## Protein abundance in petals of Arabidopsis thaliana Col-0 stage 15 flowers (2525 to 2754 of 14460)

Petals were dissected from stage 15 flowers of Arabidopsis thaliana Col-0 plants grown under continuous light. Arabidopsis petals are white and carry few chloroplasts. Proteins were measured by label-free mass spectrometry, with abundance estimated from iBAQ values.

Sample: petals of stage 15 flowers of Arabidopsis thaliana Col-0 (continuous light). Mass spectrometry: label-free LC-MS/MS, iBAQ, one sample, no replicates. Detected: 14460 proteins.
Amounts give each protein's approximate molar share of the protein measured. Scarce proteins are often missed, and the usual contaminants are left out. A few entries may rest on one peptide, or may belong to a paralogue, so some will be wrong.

Gene	Accession	Description	Share (ppm)
ABCB25	Q9LVM1	ABC transporter B family member 25, mitochondrial	61
AT5G54870	AT5G54870		61
PMRT15	Q8GWT4	Protein arginine N-methyltransferase 1.5	61
CPK5	Q38871	Calcium-dependent protein kinase 5	61
At1g52510	AT1G52510	(thale cress) hypothetical protein	61
FLA9	Q9ZWA8	Fasciclin-like arabinogalactan protein 9	61
GEM	Q8S8F8	GLABRA2 expression modulator	61
LIR1	Q96500	Light-regulated protein 1, chloroplastic	61
PP2AA3	Q38951	Serine/threonine-protein phosphatase 2A 65 kDa regulatory subunit A gamma isoform	61
STR11	Q0WWT7	Rhodanese-like domain-containing protein 11, chloroplastic	61
AGT3	Q94AL9	Alanine--glyoxylate aminotransferase 2 homolog 2, mitochondrial	61
AGM1	Q9C7F9	Arabinogalactan O-methyltransferase 1	61
SNX1	Q9FG38	Sorting nexin 1	61
PECT1	Q9ZVI9	Ethanolamine-phosphate cytidylyltransferase	61
RH6	Q94BV4	DEAD-box ATP-dependent RNA helicase 6	60
SMT3	Q94JS4	24-methylenesterol C-methyltransferase 3	60
HMGB3	P93047	High mobility group B protein 3	60
At3g21600	AT3G21600	Senescence/dehydration-associated protein-like protein	60
NUP50A	Q9C829	Nuclear pore complex protein NUP50A	60
PGLP2	Q8GWU0	Phosphoglycolate phosphatase 2	60
CYP51G1	Q9SAA9	Sterol 14-demethylase	60
IMDH3	Q9SA14	3-isopropylmalate dehydrogenase 3, chloroplastic	60
AT5G62360	AT5G62360		60
ECI3	O23300	Enoyl-CoA delta isomerase 3	60
CPN60B3	C0Z361	Chaperonin 60 subunit beta 3, chloroplastic	60
At4g00090	AT4G00090	AT4g00090/F6N15_8	60
TIM17-2	Q9SP35	Mitochondrial import inner membrane translocase subunit TIM17-2	60
NOP5-2	Q9MAB3	Probable nucleolar protein 5-2	60
At1g21080	AT1G21080	At1g21080/T22I11_9	60
At4g28300	AT4G28300	Formin-like protein (DUF1421)	60
EXLA2	Q9SVE5	Expansin-like A2	60
At5g66720	Q9LVQ8	Probable protein phosphatase 2C 80	60
PEX7	Q9XF57	Peroxisome biogenesis protein 7	60
UGT87A1	O64732	UDP-glycosyltransferase 87A1	60
NUDT19	Q94A82	Nudix hydrolase 19, chloroplastic	60
NAA10	Q9FKI4	N-terminal acetyltransferase A complex catalytic subunit NAA10	60
AT5G23760	AT5G23760		60
BOB1	Q9LV09	Protein BOBBER 1	60
At5g03345	Q2HIM5	Membrane magnesium transporter	59
VPS32.2	Q9SZE4	Vacuolar protein sorting-associated protein 32 homolog 2	59
At5g64030	Q8L7V3	Probable methyltransferase PMT26	59
P4H9	Q8VZJ7	Probable prolyl 4-hydroxylase 9	59
At5g53310	AT5G53310	(thale cress) hypothetical protein	59
CLMP1	O48802	Protein CLMP1	59
At1g43690	AT1G43690	Uncharacterized protein At1g43690	59
ENODL9	Q9LJU1	Early nodulin-like protein 9	59
At3g05500	Q9MA63	REF/SRPP-like protein At3g05500	59
CYP21-4	Q9C835	Peptidyl-prolyl cis-trans isomerase CYP21-4	59
BAM1	Q9LIR6	Beta-amylase 1, chloroplastic	59
APY2	Q9SPM5	Apyrase 2	59
TRX9	Q9C9Y6	Thioredoxin H9	59
TFCA	O04350	Tubulin-folding cofactor A	59
At5g64430	AT5G64430	At5g64430	59
AL3	Q9M2B4	PHD finger protein ALFIN-LIKE 3	59
BRO1	F4HXZ1	Vacuolar-sorting protein BRO1	59
At3g08943	AT3G08943	ARM repeat superfamily protein	59
S-ACP-DES5	Q9M879	Stearoyl-[acyl-carrier-protein] 9-desaturase 5, chloroplastic	59
IGPS	P49572	Indole-3-glycerol phosphate synthase, chloroplastic	59
AT1G64370	AT1G64370		59
RPL17A	Q93VI3	Large ribosomal subunit protein uL22z	59
FTSH11	Q9FGM0	ATP-dependent zinc metalloprotease FTSH 11, chloroplastic/mitochondrial	59
At2g34160	O22969	Uncharacterized protein At2g34160	59
MBS2	Q9FFD8	Protein METHYLENE BLUE SENSITIVITY 2	59
STT3B	Q9FX21	Dolichyl-diphosphooligosaccharide--protein glycosyltransferase subunit STT3B	59
CuAOzeta	Q8L866	Amine oxidase [copper-containing] zeta, peroxisomal	59
PPOX2	Q8S9J1	Protoporphyrinogen oxidase 2, chloroplastic/mitochondrial	59
At2g07360	AT2G07360	Uncharacterized protein At2g07360	59
TPR2	Q9LRZ0	Topless-related protein 2	59
At1g21900	Q8RWM6	Transmembrane emp24 domain-containing protein p24delta5	59
At4g24330	AT4G24330	At4g24330	58
At1g42480	AT1G42480	TLR4 regulator/MIR-interacting MSAP protein	58
RPS13	P42732	Small ribosomal subunit protein uS13c	58
HMGB2	O49596	High mobility group B protein 2	58
GAUT1	Q9LE59	Polygalacturonate 4-alpha-galacturonosyltransferase	58
GAUT9	Q9FWA4	Probable galacturonosyltransferase 9	58
At4g35360	AT4G35360	Pantothenate kinase	58
RAD52-1	Q9FVV7	DNA repair RAD52-like protein 1, mitochondrial	58
TIF3D1	P56820	Eukaryotic translation initiation factor 3 subunit D	58
PUB1	Q9LF41	Probable ubiquitin conjugation factor E4	58
CXE18	Q9LT10	Probable carboxylesterase 18	58
ERABP1	P33487	Auxin-binding protein 1	58
PTAC16	Q9STF2	Protein PLASTID TRANSCRIPTIONALLY ACTIVE 16, chloroplastic	58
At4g12590	AT4G12590	ER membrane protein complex subunit 3	58
At2g20690	AT2G20690	Riboflavin synthase	58
EIF4B2	Q9SAD7	Eukaryotic translation initiation factor 4B2	58
AT1G19140	AT1G19140		58
GEBPL	Q9SB42	GLABROUS1 enhancer-binding protein-like	58
ZDS1	Q38893	Zeta-carotene desaturase, chloroplastic/chromoplastic	58
At3g52470	AT3G52470	(thale cress) hypothetical protein	58
At2g14835	AT2G14835	Expressed protein	58
CALS4	Q9LTG5	Callose synthase 4	58
CCR4-1	Q8W0Z9	Carbon catabolite repressor protein 4 homolog 1	58
LPCAT1	F4IDU4	Lysophospholipid acyltransferase 1	58
TET7	Q9SUD4	Tetraspanin-7	58
VP22-1	Q5M759	Vacuolar protein sorting-associated protein 22 homolog 1	58
RABG2	Q9SJ11	Ras-related protein RABG2	58
TIM44-2	Q5XF06	Mitochondrial import inner membrane translocase subunit TIM44-2	58
PIMT1	Q42539	Protein-L-isoaspartate O-methyltransferase 1	58
AT5G48140	AT5G48140		57
SAE1B-2	AT5G50680		57
GRXS16	Q8H7F6	Bifunctional monothiol glutaredoxin-S16, chloroplastic	57
NOP56	AT1G56110		57
At2g47010	AT2G47010	Calcium/calcium/calmodulin-dependent Serine/Threonine-kinase	57
FHIT	F4KEV7	Bifunctional bis(5'-adenosyl)-triphosphatase/adenylylsulfatase FHIT	57
AKHSDH1	Q9SA18	Bifunctional aspartokinase/homoserine dehydrogenase 1, chloroplastic	57
URH1	Q9SJM7	Uridine nucleosidase 1	57
PER65	Q9FJR1	Peroxidase 65	57
CRT3	O04153	Calreticulin-3	57
NCA1	Q9M2V1	Protein NCA1	57
LCB1	Q94IB8	Long chain base biosynthesis protein 1	57
ACO4	Q06588	1-aminocyclopropane-1-carboxylate oxidase 4	57
AARE	Q84LM4	Acylamino-acid-releasing enzyme	57
At5g26692	AT5G26692	Membrane lipoprotein	57
GSL-OH	Q9SKK4	Probable 2-oxoacid dependent dioxygenase	57
KMS1	Q5XF36	Vacuole membrane protein KMS1	57
G6PD5	Q9LK23	Glucose-6-phosphate 1-dehydrogenase 5, cytoplasmic	57
ABA2	Q9C826	Xanthoxin dehydrogenase	57
PTEN2A	Q9LT75	Phosphatidylinositol 3,4,5-trisphosphate 3-phosphatase and protein-tyrosine-phosphatase PTEN2A	57
PAE2	Q42134	Proteasome subunit alpha type-5-B	57
At4g16800	F4JML5	Probable enoyl-CoA hydratase 2, mitochondrial	57
UGT80A2	Q9M8Z7	Sterol 3-beta-glucosyltransferase UGT80A2	57
MVD2	F4JCU3	Diphosphomevalonate decarboxylase MVD2, peroxisomal	57
MIRO2	F4J0W4	Mitochondrial Rho GTPase 2	57
At2g32600	AT2G32600	At2g32600/T26B15.16	57
At1g29040	AT1G29040	50S ribosomal protein L34	57
At4g38930	AT4G38930	Ubiquitin fusion degradation UFD1 family protein	57
EXL2	Q9FE06	Protein EXORDIUM-like 2	57
At4g29490	AT4G29490	Xaa-Pro dipeptidase	57
PYD2	Q9FMP3	Dihydropyrimidinase	57
At5g27450	P46086	Mevalonate kinase	57
At1g02335	Q9FZ27	Germin-like protein subfamily 2 member 2	57
At1g11820	O65399	Glucan endo-1,3-beta-glucosidase 1	57
NPF2.10	Q944G5	Protein NRT1/ PTR FAMILY 2.10	57
SBT4.1	F4IG09	Subtilisin-like protease SBT4.1	56
At4g32130	Q8VY97	ER membrane protein complex subunit 7 homolog	56
At2g44310	AT2G44310	(thale cress) hypothetical protein	56
LRS1	AT3G05090		56
TOPP2	P48482	Serine/threonine-protein phosphatase PP1 isozyme 2	56
SPDSYN2	O48661	Spermidine synthase 2	56
AT1G48860	AT1G48860		56
CPSF73-I	Q9C952	Cleavage and polyadenylation specificity factor subunit 3-I	56
AIH	Q8GWW7	Agmatine deiminase	56
At4g10300	AT4G10300	(S)-ureidoglycine aminohydrolase cupin domain-containing protein	56
At4g23620	AT4G23620	Ribosomal protein L25/Gln-tRNA synthetase, anti-codon-binding domain-containing protein	56
4CLL8	Q84P26	4-coumarate--CoA ligase-like 8	56
At1g32410	Q9AST6	Vacuolar protein sorting-associated protein 55 homolog	56
At1g09390	O80522	GDSL esterase/lipase At1g09390	56
At1g27190	O04567	Probable inactive receptor kinase At1g27190	56
At5g11900	AT5G11900	Translation machinery-associated protein 22	56
LESV	Q5EAH9	Protein LIKE EARLY STARVATION, chloroplastic	56
At5g61820	AT5G61820	Stress up-regulated Nod 19 protein	56
CXE5	Q9FX94	Probable carboxylesterase 5	56
MORF9	Q9LPZ1	Multiple organellar RNA editing factor 9, chloroplastic	56
AT1G03220	AT1G03220		56
MRS2-11	Q058N4	Magnesium transporter MRS2-11, chloroplastic	56
FAX2	Q94A32	Protein FATTY ACID EXPORT 2, chloroplastic	56
At2g31425	AT2G31425	Plant invertase/pectin methylesterase inhibitor superfamily protein	56
NRPB11	Q38859	DNA-directed RNA polymerases II, IV and V subunit 11	56
MPK8	Q9LM33	Mitogen-activated protein kinase 8	56
PAP10	Q9SIV9	Purple acid phosphatase 10	56
At1g07360	Q9LNV5	Zinc finger CCCH domain-containing protein 4	56
RPN9B	Q8GYA6	26S proteasome non-ATPase regulatory subunit 13 homolog B	56
NUDT7	Q9SU14	Nudix hydrolase 7	55
MEE23	O64743	Monolignol oxidoreductase AtBBE-like 15	55
GLCAK1	Q93ZC9	Glucuronokinase 1	55
DIT2-1	Q9FMF7	Dicarboxylate transporter 2.1, chloroplastic	55
SBP2	Q93WN0	Selenium-binding protein 2	55
TPC1	Q94KI8	Two pore calcium channel protein 1	55
EHD1	Q94CF0	EH domain-containing protein 1	55
UGT71C4	Q9LML6	Flavonol 3-O-glucosyltransferase UGT71C4	55
CSP1	O65639	Cold shock protein 1	55
COV1	F4IUE7	Protein CONTINUOUS VASCULAR RING 1	55
AAPT2	O82568	Choline/ethanolaminephosphotransferase 2	55
RBP47B'	Q8VXZ9	Polyadenylate-binding protein RBP47B'	55
KCS12	Q9SIB2	3-ketoacyl-CoA synthase 12	55
At5g14540	AT5G14540	AT5G14540 protein	55
At1g10850	AT1G10850	Receptor-kinase isolog	55
At5g42770	AT5G42770	(thale cress) hypothetical protein	55
PME34	Q9M3B0	Probable pectinesterase/pectinesterase inhibitor 34	55
ARF8	Q9FGV1	Auxin response factor 8	55
At5g45880	AT5G45880	At5g45880	55
GSTU16	Q9XIF8	Glutathione S-transferase U16	55
DGAT2	Q9ASU1	Diacylglycerol O-acyltransferase 2	55
At3g19340	AT3G19340	Aminopeptidase (DUF3754)	55
At1g07790	Q9LQQ4	Histone H2B.1	55
AT5G05520	AT5G05520		55
PDIL5-1	Q8GYD1	Protein disulfide-isomerase 5-1	55
ENDO3	Q8LDW6	Endonuclease 3	55
APL3	P55231	Glucose-1-phosphate adenylyltransferase large subunit 3, chloroplastic	55
ALS	P17597	Acetolactate synthase, chloroplastic	55
At3g19010	AT3G19010	Fe2OG dioxygenase domain-containing protein	54
At1g04670	AT1G04670	Uncharacterized protein	54
PSAT2	Q9SHP0	Phosphoserine aminotransferase 2, chloroplastic	54
PRA1F3	Q9LIC6	PRA1 family protein F3	54
FOLD4	O65271	Bifunctional protein FolD 4, chloroplastic	54
ENT1	Q8VXY7	Equilibrative nucleotide transporter 1	54
RPS29A	Q680P8	Small ribosomal subunit protein uS14z/uS14y/uS14x	54
At5g02940	Q8VZM7	Putative ion channel POLLUX-like 1	54
At5g56260	Q9FH13	Putative 4-hydroxy-4-methyl-2-oxoglutarate aldolase 3	54
ATJ15	Q9ZSY2	Chaperone protein dnaJ 15	54
At2g35450	AT2G35450	Uncharacterized protein At2g35450	54
TIM50	Q8VYE2	Mitochondrial import inner membrane translocase subunit TIM50	54
SEC23E	Q9LUG1	Protein transport protein SEC23 E	54
MYH	F4JRF4	Adenine DNA glycosylase	54
NFYB2	Q9FGJ3	Nuclear transcription factor Y subunit B-2	54
CSI1	F4IIM1	Protein CELLULOSE SYNTHASE INTERACTIVE 1	54
PPC3-1.2	Q9SIU8	Probable protein phosphatase 2C 20	54
GBF1	P42774	G-box-binding factor 1	54
TIM10	Q9ZW33	Mitochondrial import inner membrane translocase subunit TIM10	54
RPL27	Q9FLN4	Large ribosomal subunit protein bL27c	54
At3g27930	AT3G27930	Beta-galactosidase	54
VTE1	Q94FY7	Tocopherol cyclase, chloroplastic	54
FUC95A	Q8L7W8	Alpha-L-fucosidase 2	54
At1g20890	AT1G20890	Caveolin-1 protein	54
COX1	P60620	Cytochrome c oxidase subunit 1	54
CSY3	Q9SJH7	Citrate synthase 3, peroxisomal	54
NIFU4	Q9LIG6	NifU-like protein 4, mitochondrial	54
NLP2	Q94JV5	Deaminated glutathione amidase, chloroplastic/cytosolic	54
SIP1-1	Q9M8W5	Aquaporin SIP1-1	54
WDL5	Q94C48	Protein WVD2-like 5	54
ISPD	P69834	2-C-methyl-D-erythritol 4-phosphate cytidylyltransferase, chloroplastic	54
P58IPK	Q9LYW9	DnaJ protein P58IPK homolog	54
PK	Q8W1X2	Pyridoxal kinase	53
RPS3C	Q9FJA6	Small ribosomal subunit protein uS3x	53
RPS6	Q8VY91	Small ribosomal subunit protein bS6c	53
PME1	Q43867	Pectinesterase 1	53
KAT1	Q8LF48	3-ketoacyl-CoA thiolase 1, peroxisomal	53
CBF5	Q9LD90	H/ACA ribonucleoprotein complex subunit 4	53
MTK	Q9C6D2	Methylthioribose kinase	53
FTSH4	O80983	ATP-dependent zinc metalloprotease FTSH 4, mitochondrial	53